## Metabolites in serum-free DMEM conditioned by Escherichia coli (negative-mode LC-MS)

Escherichia coli grown to mid-log phase was washed and resuspended in serum-free DMEM, then incubated at 37 °C for 48 hours. The bacteria were removed by centrifugation and 0.22 µm filtration, and the cell-free conditioned medium was profiled by reverse-phase LC-MS in negative ion mode. This material was made as a candidate microbial product for stimulating anti-tumour immune responses. The medium holds both what the bacteria released and leftover DMEM ingredients such as amino acids and vitamins.

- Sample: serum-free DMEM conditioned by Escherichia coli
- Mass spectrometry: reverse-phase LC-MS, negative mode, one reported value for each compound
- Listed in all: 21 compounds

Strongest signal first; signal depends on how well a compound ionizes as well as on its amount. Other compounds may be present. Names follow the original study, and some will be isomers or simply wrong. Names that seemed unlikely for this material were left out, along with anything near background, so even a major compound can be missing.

1. Pyroglutamic acid
2. Succinic acid
3. 2-Hydroxyisocaproic acid
4. Citramalic acid
5. Pantothenic acid
6. Xanthosine
7. Folic acid
8. Pyridoxine
9. Ketoleucine
10. 2-Hydroxybutyric acid
11. Phenylalanine
12. 4-Hydroxyphenyllactic acid
13. 3-Hydroxymyristic acid
14. Uracil
15. Xanthine
16. cis-Aconitic acid
17. Nicotinic acid
18. Leucine
19. Indolelactic acid
20. Aspartic acid
21. cAMP

Succinic acid ranks near the top, and it is a known end product of E. coli mixed-acid fermentation. 3-Hydroxymyristic acid, the characteristic acyl chain of lipid A in the outer-membrane lipopolysaccharide, is also detected. Pantothenic acid, folic acid and pyridoxine are DMEM vitamins, and pyroglutamic acid can form spontaneously from glutamine in the medium.